# Protein abundance in developing green seeds of Arabidopsis thaliana [1-207 of 12836]

Green seeds were taken from fully grown siliques of Arabidopsis thaliana Col-0 at embryo stage 10, during seed maturation when storage reserves are being laid down and the embryo is still green. Proteins were measured by label-free mass spectrometry and ranked by estimated molar abundance.

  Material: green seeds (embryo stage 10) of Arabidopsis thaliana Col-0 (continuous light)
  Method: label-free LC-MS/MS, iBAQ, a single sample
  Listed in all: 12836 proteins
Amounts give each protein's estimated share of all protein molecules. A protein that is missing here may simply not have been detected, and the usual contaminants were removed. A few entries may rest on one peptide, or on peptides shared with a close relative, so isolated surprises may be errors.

gene name	accession	description	share (%)
CRA1	P15455	12S seed storage protein CRA1	4.3
CRB	P15456	12S seed storage protein CRB	2.7
CRC	Q96318	12S seed storage protein CRC	2.6
AT2S4	P15460	2S seed storage protein 4	2.4
GLP5A	P92996	Germin-like protein subfamily 1 member 20	0.81
AT2S1	P15457	2S seed storage protein 1	0.63
At3g01570	Q9SS98	Oleosin 5	0.62
At1g14950	AT1G14950	(thale cress) hypothetical protein	0.58
CRD	Q9ZWA9	12S seed storage protein CRD	0.56
AT2S3	P15459	2S seed storage protein 3	0.53
At5g38170	AT5G38170	(thale cress) hypothetical protein	0.5
PAP85	Q9LUJ7	Vicilin-like seed storage protein At3g22640	0.45
SESA5	Q9FH31	2S seed storage protein 5	0.45
AT1G19900	AT1G19900		0.44
At2g34700	AT2G34700	Pollen Ole e 1 allergen and extensin family protein	0.43
CYP18-3	P34790	Peptidyl-prolyl cis-trans isomerase CYP18-3	0.42
rbcL	O03042	Ribulose bisphosphate carboxylase large chain	0.41
At4g36700	F4JQG6	Vicilin-like seed storage protein At4g36700	0.39
At5g38160	AT5G38160	(thale cress) hypothetical protein	0.38
At2g28490	Q9SK09	Vicilin-like seed storage protein At2g28490	0.37
A1	AT5G60390		0.37
GAPC1	P25858	Glyceraldehyde-3-phosphate dehydrogenase GAPC1, cytosolic	0.34
RPS8A	Q93VG5	Small ribosomal subunit protein eS8z	0.32
LHCB1.1	AT1G29920		0.31
TUBA4	AT1G50010		0.31
RPL23AB	Q9M3C3	Large ribosomal subunit protein uL23y	0.31
ATS3	Q9LYP6	Embryo-specific protein ATS3	0.31
psbB	P56777	Photosystem II CP47 reaction center protein	0.3
TUBB3	AT5G62700		0.29
PRXIIB	Q9XEX2	Peroxiredoxin-2B	0.29
At1g07660	P59259	Histone H4	0.28
ACT7	P53492	Actin-7	0.28
ENO2	P25696	Bifunctional enolase 2/transcriptional activator	0.27
PDIL1-1	Q9XI01	Protein disulfide isomerase-like 1-1	0.27
DRT112	P42699	Plastocyanin major isoform, chloroplastic	0.27
BIP2	Q39043	Heat shock 70 kDa protein BIP2	0.27
HSD1	AT5G50700		0.26
LTP2	Q9S7I3	Non-specific lipid-transfer protein 2	0.25
GLX1	O65398	Lactoylglutathione lyase GLX1	0.24
RPS4B	P49204	Small ribosomal subunit protein eS4y	0.24
CICDH	Q9SRZ6	Cytosolic isocitrate dehydrogenase [NADP]	0.23
RPL9B	P49209	Large ribosomal subunit protein uL6z/uL6y	0.23
GILT	Q9SV73	Gamma-interferon-responsive lysosomal thiol protein	0.23
H2B	O23629	Histone H2B.6	0.23
psbA	P83755	Photosystem II protein D1	0.22
At5g19510	Q9SCX3	Elongation factor 1-beta 2	0.22
RPL5A	Q8LBI1	Large ribosomal subunit protein uL18z	0.22
At1g53240	Q9ZP06	Malate dehydrogenase 1, mitochondrial	0.21
ATTI7	Q42330	Defensin-like protein 192	0.21
APA1	O65390	Aspartic proteinase A1	0.21
KAS1	P52410	3-oxoacyl-[acyl-carrier-protein] synthase I, chloroplastic	0.21
RPL26A	P51414	Large ribosomal subunit protein uL24z	0.21
At3g04170	Q9M8X3	Germin-like protein subfamily 1 member 3	0.21
RPS20A	P49200	Small ribosomal subunit protein uS10z/uS10x	0.21
RPL8C	Q42064	Large ribosomal subunit protein uL2x	0.21
LOS1	Q9ASR1	Elongation factor 2	0.2
RPL18C	Q940B0	Large ribosomal subunit protein eL18x	0.2
RPL6B	Q9C9C6	Large ribosomal subunit protein eL6y	0.2
PER12	Q96520	Peroxidase 12	0.2
RPSaA	Q08682	Small ribosomal subunit protein uS2z	0.2
MS1	O50008	5-methyltetrahydropteroyltriglutamate--homocysteine methyltransferase 1	0.2
RUB1	Q9SHE7	Ubiquitin-NEDD8-like protein RUB1	0.2
RPL7AB	Q9LZH9	Large ribosomal subunit protein eL8y	0.19
psbC	P56778	Photosystem II CP43 reaction center protein	0.19
At3g62730	AT3G62730	Desiccation-like protein	0.19
At5g08690	P83484	ATP synthase subunit beta-2, mitochondrial	0.19
SCPL20	Q8L7B2	Serine carboxypeptidase-like 20	0.19
At1g52740	Q9C944	Probable histone H2A variant 3	0.19
RPS13B	P59224	Small ribosomal subunit protein uS15y	0.19
atpB	P19366	ATP synthase subunit beta, chloroplastic	0.19
MDH1	P93819	Malate dehydrogenase 1, cytoplasmic	0.18
RPP2A	P51407	Large ribosomal subunit protein P2z	0.18
TKL-1	Q8RWV0	Transketolase-1, chloroplastic	0.18
RPS6B	P51430	Small ribosomal subunit protein eS6y	0.18
At3g62290	AT3G62290	AT3G62290 protein	0.18
PGK3	Q9SAJ4	Phosphoglycerate kinase 3, cytosolic	0.18
RPL27AB	Q9LR33	Large ribosomal subunit protein uL15y	0.18
DIR12	O82498	Dirigent protein 12	0.18
TIL	Q9FGT8	Temperature-induced lipocalin-1	0.18
At2g21160	P45434	Translocon-associated protein subunit alpha	0.18
PER3	O23044	Peroxidase 3	0.18
APX1	Q05431	L-ascorbate peroxidase 1, cytosolic	0.18
AT3G44100	AT3G44100		0.17
PXG1	O81270	Peroxygenase 1	0.17
RPL34C	Q9LJW6	Large ribosomal subunit protein eL34x	0.17
HTR2	P59226	Histone H3.1	0.17
CTIMC	P48491	Triosephosphate isomerase, cytosolic	0.17
RPL28A	O82204	Large ribosomal subunit protein eL28z	0.17
RPL17B	P51413	Large ribosomal subunit protein uL22y	0.17
HSP70-1	P22953	Heat shock 70 kDa protein 1	0.17
TT10	Q84J37	Laccase-15	0.16
psbD	P56761	Photosystem II D2 protein	0.16
PGK1	Q9LD57	Phosphoglycerate kinase 1, chloroplastic	0.16
RPS24B	Q8LC83	Small ribosomal subunit protein eS24y	0.16
APA2	Q8VYL3	Aspartic proteinase A2	0.16
LHCA3	Q9SY97	Photosystem I chlorophyll a/b-binding protein 3-1, chloroplastic	0.16
LTP4	Q9LLR6	Non-specific lipid-transfer protein 4	0.16
RPL32A	P49211	Large ribosomal subunit protein eL32z	0.15
RPS28A	Q9SR73	Small ribosomal subunit protein eS28z/eS28y	0.15
CYP18-4	Q42406	Peptidyl-prolyl cis-trans isomerase CYP18-4	0.15
RPL35A	Q9SF53	Large ribosomal subunit protein uL29z	0.15
PRXIIE	Q949U7	Peroxiredoxin-2E, chloroplastic	0.15
RPL14B	Q9T043	Large ribosomal subunit protein eL14y	0.15
THI1	Q38814	Thiamine thiazole synthase, chloroplastic	0.15
atpA	P56757	ATP synthase subunit alpha, chloroplastic	0.14
SBT1.7	O65351	Subtilisin-like protease SBT1.7	0.14
SUS2	Q00917	Sucrose synthase 2	0.14
RPL15A	O23515	Large ribosomal subunit protein eL15z	0.14
ADK1	Q9SF85	Adenosine kinase 1	0.14
ARP1	P17094	Large ribosomal subunit protein uL3z	0.14
RPS17B	Q9SJ36	Small ribosomal subunit protein eS17y	0.14
At3g07230	AT3G07230	Wound-induced basic protein	0.14
PSBP1	Q42029	Oxygen-evolving enhancer protein 2-1, chloroplastic	0.14
At3g18570	AT3G18570	Oleosin family protein	0.13
PSBO1	P23321	Oxygen-evolving enhancer protein 1-1, chloroplastic	0.13
FBA8	Q9LF98	Fructose-bisphosphate aldolase 8, cytosolic	0.13
LTPG31	Q8VYI9	Non-specific lipid transfer protein GPI-anchored 31	0.13
RPS25B	Q9SIK2	Small ribosomal subunit protein eS25y	0.13
At1g30230	P48006	Elongation factor 1-delta 1	0.13
LHCB5	Q9XF89	Chlorophyll a-b binding protein CP26, chloroplastic	0.13
OBAP1A	Q9ZVY7	Oil body-associated protein 1A	0.13
RPP0B	Q42112	Large ribosomal subunit protein uL10y	0.13
PKP2	Q9FLW9	Plastidial pyruvate kinase 2	0.13
RGP4	Q9LUE6	Probable UDP-arabinopyranose mutase 4	0.13
RPL21A	Q43291	Large ribosomal subunit protein eL21z/eL21y	0.13
RPS15A	Q08112	Small ribosomal subunit protein uS19u	0.13
TCTP1	P31265	Translationally-controlled tumor protein 1	0.13
PED1	Q56WD9	3-ketoacyl-CoA thiolase 2, peroxisomal	0.13
VDAC1	Q9SRH5	Mitochondrial outer membrane protein porin 1	0.13
APA3	Q9XEC4	Aspartic proteinase A3	0.13
RPS27B	Q9M2F1	Small ribosomal subunit protein eS27y	0.12
RBCS-1A	P10795	Ribulose bisphosphate carboxylase small subunit 1A, chloroplastic	0.12
RPS14C	P42036	Small ribosomal subunit protein uS11x	0.12
RPL13B	P41127	Large ribosomal subunit protein eL13z	0.12
RPL23A	P49690	Large ribosomal subunit protein uL14x/uL14z/uL14y	0.12
MOD1	Q9SLA8	Enoyl-[acyl-carrier-protein] reductase [NADH], chloroplastic	0.12
BAM5	P25853	Beta-amylase 5	0.12
HSP90-2	P55737	Heat shock protein 90-2	0.12
GRXC2	Q9FNE2	Glutaredoxin-C2	0.12
At5g39130	Q9FIC8	Germin-like protein subfamily 1 member 16	0.12
CYP19-1	Q38900	Peptidyl-prolyl cis-trans isomerase CYP19-1	0.12
PELPK1	Q9LXB8	Protein PELPK1	0.12
At1g04660	AT1G04660	Uncharacterized protein	0.12
RPS30A	P49689	Small ribosomal subunit protein eS30z/eS30y/eS30x	0.12
PLAT1	O65660	PLAT domain-containing protein 1	0.12
RPS9B	Q9LXG1	Small ribosomal subunit protein uS4z	0.12
PDH-E1 ALPHA	O24457	Pyruvate dehydrogenase E1 component subunit alpha-3, chloroplastic	0.12
At1g57720	Q9FVT2	Probable elongation factor 1-gamma 2	0.12
METK3	Q9SJL8	S-adenosylmethionine synthase 3	0.12
RPL30C	Q9LSA3	Large ribosomal subunit protein eL30x	0.12
RPL18AB	P51418	Large ribosomal subunit protein eL20y	0.11
SHM4	O23254	Serine hydroxymethyltransferase 4	0.11
psaD1	Q9S7H1	Photosystem I reaction center subunit II-1, chloroplastic	0.11
At1g62225	AT1G62225	(thale cress) hypothetical protein	0.11
RPS15AA	P42798	Small ribosomal subunit protein uS8z/uS8w	0.11
PRXQ	Q9LU86	Peroxiredoxin Q, chloroplastic	0.11
At1g32060	P25697	Phosphoribulokinase, chloroplastic	0.11
RPL7B	P60040	Large ribosomal subunit protein uL30y	0.11
GLB1	Q9ZST4	Nitrogen regulatory protein P-II homolog	0.11
CYS5	Q41916	Cysteine proteinase inhibitor 5	0.11
At4g25140	P29525	Oleosin 18.5 kDa	0.11
RPL4D	P49691	Large ribosomal subunit protein uL4y	0.11
RPL11B	P42794	Large ribosomal subunit protein uL5y/uL5x/uL5w	0.11
P23-1	Q8L7U4	Co-chaperone protein p23-1	0.11
VDAC3	Q9SMX3	Mitochondrial outer membrane protein porin 3	0.11
PDIL2-1	O22263	Protein disulfide-isomerase like 2-1	0.11
RPL38A	O22860	Large ribosomal subunit protein eL38z/eL38y	0.1
RPS24A	Q9SS17	Small ribosomal subunit protein eS24z	0.1
MLP328	Q9ZVF3	MLP-like protein 328	0.1
At1g24360	P33207	3-oxoacyl-[acyl-carrier-protein] reductase, chloroplastic	0.1
RPL36C	Q9LZ57	Large ribosomal subunit protein eL36x	0.1
At5g10160	AT5G10160	3-hydroxyacyl-[acyl-carrier-protein] dehydratase	0.1
CRT2	Q38858	Calreticulin-2	0.1
DHAR1	Q9FWR4	Glutathione S-transferase DHAR1, mitochondrial	0.1
CNX1	P29402	Calnexin homolog 1	0.1
EIF4A1	P41376	Eukaryotic initiation factor 4A-1	0.1
PER56	Q9LXG3	Peroxidase 56	0.1
RPS2C	P49688	Small ribosomal subunit protein uS5x	0.099
AT2S2	P15458	2S seed storage protein 2	0.098
CDA1	O65896	Cytidine deaminase 1	0.098
AT5G14030	AT5G14030		0.098
At1g54860	AT1G54860	(thale cress) hypothetical protein	0.097
AOP3	Q9ZTA1	2-oxoglutarate-dependent dioxygenase AOP3	0.097
PER50	Q43731	Peroxidase 50	0.096
PER1	O04005	1-Cys peroxiredoxin PER1	0.096
EMB3003	Q9C8P0	Dihydrolipoyllysine-residue acetyltransferase component 5 of pyruvate dehydrogenase complex, chloroplastic	0.096
TIP3-1	P26587	Aquaporin TIP3-1	0.096
At5g07030	AT5G07030	Peptidase A1 domain-containing protein	0.095
RACK1A	O24456	Small ribosomal subunit protein RACK1z	0.093
CRT1	O04151	Calreticulin-1	0.093
OL2	Q42431	Oleosin 20.3 kDa	0.092
RPS11A	P16181	Small ribosomal subunit protein uS17z	0.092
LTPG1	Q9C7F7	Non-specific lipid transfer protein GPI-anchored 1	0.092
PSAL	Q9SUI4	Photosystem I reaction center subunit XI, chloroplastic	0.092
LPD2	F4JLP5	Dihydrolipoyl dehydrogenase 2, chloroplastic	0.091
OBAP2A	Q941A4	Oil body-associated protein 2A	0.091
RPS26B	Q8LPJ7	Small ribosomal subunit protein eS26z	0.091
CDC48A	P54609	Cell division control protein 48 homolog A	0.09
PSBS	Q9XF91	Photosystem II 22 kDa protein, chloroplastic	0.089
KAS2	Q9C9P4	3-oxoacyl-[acyl-carrier-protein] synthase II, chloroplastic	0.088
RPP3B	Q9LVC9	Large ribosomal subunit protein P3y	0.088
HSP90-7	Q9STX5	Endoplasmin homolog	0.088
RPS3AB	Q42262	Small ribosomal subunit protein eS1y	0.088
RPS19A	Q9SGA6	Small ribosomal subunit protein eS19z	0.088
At3g27200	AT3G27200	At3g27200	0.087
PGM2	Q9M9K1	Probable 2,3-bisphosphoglycerate-independent phosphoglycerate mutase 2	0.087
RPS23B	P49201	Small ribosomal subunit protein uS12y	0.087

The 12S cruciferins (CRA1, CRB, CRC) and 2S albumins already dominate, together with oleosin and vicilin-like storage proteins. Photosystem proteins such as psbA, psbB and LHCB1.1 are also abundant, reflecting the photosynthetically active green embryo.